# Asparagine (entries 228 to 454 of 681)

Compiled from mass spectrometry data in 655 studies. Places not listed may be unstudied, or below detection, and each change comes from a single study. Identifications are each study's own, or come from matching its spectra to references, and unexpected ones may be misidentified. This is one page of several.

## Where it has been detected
- kidney (Homo sapiens) | 1 study
- biliary organoids (Homo sapiens) | 1 study
- Hep3B cells (Homo sapiens) | 1 study
- SH-SY5Y cells (Homo sapiens) | 1 study
- AGS cells (Homo sapiens with Helicobacter pylori) | 1 study
- AGS cells (Homo sapiens with Helicobacter pylori with Latilactobacillus sakei) | 1 study
- breast (Homo sapiens) | 1 study
- bronchial epithelial lining fluid (Homo sapiens) | 1 study
- nasal lavage fluid (Homo sapiens) | 1 study
- Ramos cells (Homo sapiens) | 1 study
- B cells (Homo sapiens) | 1 study
- B cells (Homo sapiens with Human gammaherpesvirus 4) | 1 study
- PC-3M cells (Homo sapiens) | 1 study
- ciPTEC cells (Homo sapiens) | 1 study
- sweat (Homo sapiens) | 1 study
- Calu-3 cells (Homo sapiens) | 1 study
- skin (Homo sapiens) | 1 study
- HEK293T cells (Homo sapiens) | 1 study
- patient-derived xenograft tumor (Homo sapiens with Mus musculus) | 1 study
- breast tumor (Homo sapiens) | 1 study
- meconium (Homo sapiens) | 1 study
- leukocytes (Homo sapiens) | 1 study
- cerebrospinal fluid (Homo sapiens with Trypanosoma brucei) | 1 study
- blood plasma (Homo sapiens with Trypanosoma brucei) | 1 study
- MIA PaCa-2 cells (Homo sapiens) | 1 study
- SCC13 cells (Homo sapiens) | 1 study
- semen (Homo sapiens) | 1 study
- MCF-7 cells (Homo sapiens) | 1 study
- HSC-3 cells (Homo sapiens) | 1 study
- ciPTEC-14.4 cells (Homo sapiens) | 1 study
- NCI-H295R cells (Homo sapiens) | 1 study
- activated T cells (Homo sapiens) | 1 study
- milk (Homo sapiens) | 1 study
- glioblastoma xenograft (Homo sapiens with Mus musculus) | 1 study
- nasal mucus (Homo sapiens) | 1 study
- MOLT-16 cells (Homo sapiens) | 1 study
- regulatory T cells (Homo sapiens) | 1 study
- ascending aorta (Homo sapiens) | 1 study
- colorectum (Homo sapiens) | 1 study
- 786-O cells (Homo sapiens) | 1 study
- pancreas (Homo sapiens) | 1 study
- Panc 10.05 cells (Homo sapiens) | 1 study
- synovial fluid (Homo sapiens) | 1 study
- grain (Hordeum vulgare) | 1 study
- ISE6 cells (Ixodes scapularis) | 1 study
- ISE6 cells (Ixodes scapularis with Anaplasma phagocytophilum) | 1 study
- ISE6 cells (Ixodes scapularis with Borrelia burgdorferi) | 1 study
- ISE6 cells (Ixodes scapularis with Rickettsia buchneri) | 1 study
- cultured cells (Klebsiella pneumoniae) | 1 study
- fine root (Knautia arvensis) | 1 study
- cultured cells (Lactiplantibacillus plantarum) | 1 study
- fine root (Lathyrus pratensis) | 1 study
- shoot (Lavandula angustifolia) | 1 study
- whole plant (Lemna aequinoctialis) | 1 study
- leaf (Lolium perenne) | 1 study
- shoot (Lotus burttii) | 1 study
- shoot (Lotus corniculatus) | 1 study
- leaf (Lotus corniculatus) | 1 study
- fine root (Lotus corniculatus) | 1 study
- shoot (Lotus creticus) | 1 study
- shoot (Lotus filicaulis) | 1 study
- shoot (Lotus tenuis) | 1 study
- shoot (Lotus uliginosus) | 1 study
- bud (Lycium barbarum) | 1 study
- forewing (Lycorma delicatula) | 1 study
- anterior insular cortex (Macaca fascicularis) | 1 study
- parietal cortex (Macaca fascicularis) | 1 study
- primary visual cortex (Macaca fascicularis) | 1 study
- blood plasma (Macaca fascicularis with Plasmodium knowlesi) | 1 study
- bone marrow plasma (Macaca fascicularis with Plasmodium knowlesi) | 1 study
- blood plasma (Macaca mulatta with Plasmodium coatneyi) | 1 study
- bone marrow plasma (Macaca mulatta with Plasmodium knowlesi) | 1 study
- cerebrospinal fluid (Macaca mulatta with Plasmodium knowlesi) | 1 study
- hepatopancreas (Macrobrachium rosenbergii) | 1 study
- flower bud (Malus domestica) | 1 study
- thallus (Mannia fragrans) | 1 study
- leaf (Medicago sativa) | 1 study
- root (Medicago sativa) | 1 study
- seed (Medicago truncatula) | 1 study
- leaf (Medicago x varia) | 1 study
- fine root (Medicago x varia) | 1 study
- intestinal contents (Micropterus salmoides) | 1 study
- glioblastoma (Mus musculus) | 1 study
- duodenal contents (Mus musculus) | 1 study
- jejunal contents (Mus musculus) | 1 study
- ileal contents (Mus musculus) | 1 study
- lung (Mus musculus with Aspergillus fumigatus) | 1 study
- skin (Mus musculus) | 1 study
- blood (Mus musculus) | 1 study
- dorsal skin (Mus musculus) | 1 study
- C2C12 cells (Mus musculus) | 1 study
- femur (Mus musculus) | 1 study
- MPC-5 cells (Mus musculus) | 1 study
- eosinophils (Mus musculus) | 1 study
- feces (Mus musculus with Rhizopus microsporus) | 1 study
- mammary tumor (Mus musculus) | 1 study
- jejunum (Mus musculus) | 1 study
- tumor-associated macrophages (Mus musculus) | 1 study
- 4T1 tumor (Mus musculus) | 1 study
- MSIE cells (Mus musculus) | 1 study
- MC3T3-E1 cells (Mus musculus) | 1 study
- mammary epithelial organoids (Mus musculus) | 1 study
- colorectal tumor (Mus musculus) | 1 study
- liver tumor (Mus musculus) | 1 study
- proximal tubular epithelial cells (Mus musculus) | 1 study
- J2 macrophages (Mus musculus) | 1 study
- J2 macrophages (Mus musculus with Cowpox virus) | 1 study
- gut contents (Mus musculus) | 1 study
- intestinal contents (Mus musculus with Escherichia coli) | 1 study
- stomach (Mus musculus) | 1 study
- NIH-3T3 cells (Mus musculus) | 1 study
- small intestinal content (Mus musculus) | 1 study
- lens (Mus musculus) | 1 study
- lens fiber cells (Mus musculus) | 1 study
- epididymal white adipose tissue (Mus musculus) | 1 study
- skeletal muscle (Mus musculus) | 1 study
- visceral white adipose tissue (Mus musculus) | 1 study
- embryonic stem cells (Mus musculus) | 1 study
- prostate (Mus musculus) | 1 study
- placenta (Mus musculus) | 1 study
- fetal serum (Mus musculus) | 1 study
- Th1 cells (Mus musculus) | 1 study
- embryonic fibroblasts (Mus musculus) | 1 study
- induced renal tubular epithelial cells (Mus musculus) | 1 study
- mIMCD-3 cells (Mus musculus) | 1 study
- uterus (Mus musculus) | 1 study
- peritoneal macrophages (Mus musculus) | 1 study
- hematopoietic stem cells (Mus musculus) | 1 study
- renal cortex (Mus musculus) | 1 study
- renal medulla (Mus musculus) | 1 study
- macrophages (Mus musculus) | 1 study
- striatum (Mus musculus) | 1 study
- bone marrow stromal cells (Mus musculus) | 1 study
- bone marrow monocytes (Mus musculus) | 1 study
- testis (Mus musculus) | 1 study
- Hoxb8-ER immortalized myeloid progenitors (Mus musculus) | 1 study
- leaf (Nicotiana benthamiana) | 1 study
- leaf (Nicotiana tabacum with Bacillus velezensis) | 1 study
- leaf (Nicotiana tabacum) | 1 study
- head kidney monocytes/macrophages (Oreochromis niloticus) | 1 study
- blood serum (Oreochromis niloticus) | 1 study
- blood plasma (Oryctolagus cuniculus) | 1 study
- longissimus dorsi muscle (Oryctolagus cuniculus) | 1 study
- milk (Ovis aries) | 1 study
- fruit (Panax ginseng) | 1 study
- root (Panicum virgatum with Laccaria bicolor) | 1 study
- rhizome (Paris fargesii) | 1 study
- rhizome (Paris forrestii) | 1 study
- rhizome (Paris polyphylla) | 1 study
- rhizome (Paris polyphylla var. yunnanensis) | 1 study
- cultured cells (Pasteurella multocida) | 1 study
- gill (Penaeus vannamei) | 1 study
- hepatopancreas (Penaeus vannamei) | 1 study
- mycelium (Penicillium italicum) | 1 study
- mycelium (Phytophthora nicotianae) | 1 study
- leaf (Piper sarmentosum) | 1 study
- flower (Piper sarmentosum) | 1 study
- fruit (Piper sarmentosum) | 1 study
- root (Piper sarmentosum) | 1 study
- stem (Piper sarmentosum) | 1 study
- leaf (Pisum sativum) | 1 study
- hemolymph (Plagiodera versicolora) | 1 study
- fine root (Plantago media) | 1 study
- root (Populus tremula × Populus tremuloides) | 1 study
- root (Populus x canescens with Paxillus involutus) | 1 study
- cultured cells (Prochlorococcus marinus) | 1 study
- root (Prunus mume with Prunus persica) | 1 study
- root (Prunus mume) | 1 study
- colon (Rattus norvegicus) | 1 study
- cecal content (Rattus norvegicus) | 1 study
- esophagus (Rattus norvegicus) | 1 study
- feces (Rattus norvegicus) | 1 study
- kidney (Rattus norvegicus) | 1 study
- myocardium (Rattus norvegicus) | 1 study
- trigeminal nucleus caudalis (Rattus norvegicus) | 1 study
- left ventricle (Rattus norvegicus) | 1 study
- CTX TNA2 cells (Rattus norvegicus) | 1 study
- NRK-49F cells (Rattus norvegicus) | 1 study
- thallus (Reboulia hemisphaerica) | 1 study
- feces (Rhinolophus ferrumequinum) | 1 study
- callus (Rhododendron bailiense) | 1 study
- thallus (Riccia beyrichiana) | 1 study
- thallus (Riccia bifurca) | 1 study
- thallus (Riccia canaliculata) | 1 study
- thallus (Riccia gothica) | 1 study
- thallus (Riccia sorocarpa) | 1 study
- thallus (Riccia subbifurca) | 1 study
- bark (Salix integra) | 1 study
- bark (Salix miyabeana) | 1 study
- flower (Salix songarica) | 1 study
- bark (Salix × jiangsuensis) | 1 study
- gill (Scapharca subcrenata) | 1 study
- intestine (Seriola dumerili) | 1 study
- midgut (Sesamia inferens) | 1 study
- intestinal contents (Siniperca chuatsi) | 1 study
- fruit (Solanum lycopersicum) | 1 study
- ovary (Solanum lycopersicum) | 1 study
- leaf (Solanum tuberosum) | 1 study
- whole plant (Spirodela polyrhiza) | 1 study
- cultured cells (Streptococcus pyogenes) | 1 study
- cultured cells (Streptomyces clavuligerus) | 1 study
- cultured cells (Streptomyces virginiae) | 1 study
- embryo (Strongylocentrotus purpuratus) | 1 study
- blood plasma (Sus scrofa) | 1 study
- feces (Sus scrofa) | 1 study
- cecal content (Sus scrofa) | 1 study
- cervix (Sus scrofa) | 1 study
- endometrium (Sus scrofa) | 1 study
- jejunum (Sus scrofa) | 1 study
- longissimus dorsi muscle (Sus scrofa) | 1 study
- heart (Sus scrofa) | 1 study
- ileum (Sus scrofa) | 1 study
- cultured cells (Synechococcus sp.) | 1 study
- feces (Taeniopygia guttata) | 1 study
- fine root (Taraxacum officinale) | 1 study
- pupa (Telenomus remus) | 1 study
- larva (Thitarodes xiaojinensis with Ophiocordyceps sinensis) | 1 study
- fruiting body (Tremella fuciformis) | 1 study
- spike (Triticum aestivum) | 1 study
- grain flour (Triticum aestivum) | 1 study
- anther (Triticum aestivum with Fusarium graminearum) | 1 study
- grain (Triticum aestivum) | 1 study
- leaf (Triticum aestivum with Zymoseptoria tritici) | 1 study
- epimastigotes (Trypanosoma cruzi) | 1 study
- leaf (Undaria pinnatifida) | 1 study
- fine root (Vicia cracca) | 1 study
- seed (Vicia faba) | 1 study